## Vicenin 2

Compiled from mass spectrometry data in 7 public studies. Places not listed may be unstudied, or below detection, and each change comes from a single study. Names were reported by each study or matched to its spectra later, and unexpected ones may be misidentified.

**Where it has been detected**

leaf (Camellia sinensis); 2 studies
leaf (Chresta exsucca); 1 study
leaf (Chresta pycnocephala); 1 study
leaf (Dasyphyllum brasiliense); 1 study
flower (Dendrobium officinale); 1 study
leaf (Lychnophora salicifolia); 1 study
leaf (Lychnophora santosii); 1 study

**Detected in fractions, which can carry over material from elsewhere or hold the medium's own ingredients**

flower, culture medium (Dendrobium officinale); 1 study

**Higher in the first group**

commercial orange drinks | not-from-concentrate orange juice vs sugar-sweetened fruity beverage | 4.9x (n=6, technical repeats)
leaves of Ficus deltoidea plants | var. angustifolia vs var. deltoidea, both from Batu Pahat | 39x (n=6)